## Lipids and metabolites detected in human HL-60 leukemia cells by negative-mode LC-MS

HL-60 is a human acute myeloid leukemia cell line. Cells carrying either a control shRNA or an shRNA against BMAL1, a core transcription factor of the circadian clock, were treated with RSL3, an inhibitor of the lipid-peroxide-reducing enzyme GPX4 that triggers ferroptosis. Extracts were analysed by reverse-phase LC-MS in negative ion mode, and the names below are those reported across all samples together, without amounts.

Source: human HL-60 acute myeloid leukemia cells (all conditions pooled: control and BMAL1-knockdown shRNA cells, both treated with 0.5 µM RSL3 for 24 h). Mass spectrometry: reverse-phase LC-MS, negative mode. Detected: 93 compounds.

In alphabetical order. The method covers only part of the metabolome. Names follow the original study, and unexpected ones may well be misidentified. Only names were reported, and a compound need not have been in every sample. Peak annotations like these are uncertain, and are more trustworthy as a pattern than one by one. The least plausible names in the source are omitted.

- 2-Hydroxyglutaric acid
- Adenine
- Adenylosuccinic acid
- Arachidonic acid
- Asparagine
- Aspartic acid
- CDP-choline
- CDP-ethanolamine
- Cer 18:1;O2/16:0
- Cer 18:1;O2/18:1
- Cer 18:2;O2/16:0
- CMP-N-acetylneuraminic acid
- Dihydroxyacetone phosphate
- Docosahexaenoic acid
- FA 20:2
- Fructose 1,6-bisphosphate
- GDP-fucose
- Glucose 6-phosphate
- Glutamic acid
- Glutamine
- Glutathione disulfide
- Glycerol 3-phosphate
- Glycerophosphoethanolamine
- GMP
- HexCer 18:1;O2/16:0
- Inosine
- Lactic acid
- Linoleic acid
- LPA 16:0
- LPA 18:0
- LPE 16:0
- LPE 18:0
- LPE 18:2
- LPG 16:0
- LPG 18:1
- LPI 18:0
- Malic acid
- Methionine
- myo-Inositol
- N-Acetylaspartic acid
- N-Acetylneuraminic acid
- NADP+
- PA 16:0_18:1
- PA 16:0_18:2
- Palmitic acid
- Palmitoleic acid
- Pantothenic acid
- PC 33:1
- PC 34:3
- PC 40:4
- PE 16:0_18:2
- PE 16:0_20:4
- PE 16:1_16:1
- PE P-16:0/20:4
- PE P-16:0/22:6
- PE P-18:0/18:1
- PE P-18:1/22:6
- PG 16:0_16:0
- PG 16:0_18:2
- PG 18:0_22:6
- PG 38:6
- Phenylalanine
- Phosphoethanolamine
- PI 36:2
- PI 36:4
- PI 37:4
- PI 38:4
- PI 38:6
- PI 40:6
- PS 16:0_18:1
- PS 18:0_20:4
- PS 18:0_22:6
- PS 38:6
- PS 40:5
- Pseudouridine
- Pyroglutamic acid
- Sedoheptulose 7-phosphate
- SM 33:1;O2
- SM 34:1;O2
- SM 34:2;O2
- SM 38:1;O2
- SM 39:1;O2
- SM 40:1;O2
- SM 40:2;O2
- SM 42:3;O2
- Stearic acid
- Tyrosine
- UDP-glucuronic acid
- UDP-N-acetylglucosamine
- UMP
- Uracil
- Uric acid
- Xanthine

Negative-mode detection favours acidic lipids, so phosphatidylinositols, phosphatidylserines, phosphatidylglycerols and phosphatidic acids are well represented. The list also contains several ceramides and sphingomyelins, the sphingolipid class this study focuses on, as well as plasmalogen phosphatidylethanolamines with arachidonoyl or docosahexaenoyl chains. These polyunsaturated lipids are the usual substrates of the lipid peroxidation that drives ferroptosis. Phosphorylated sugars, nucleotide sugars and CDP-choline and CDP-ethanolamine, which are intermediates of phospholipid synthesis, were also detected.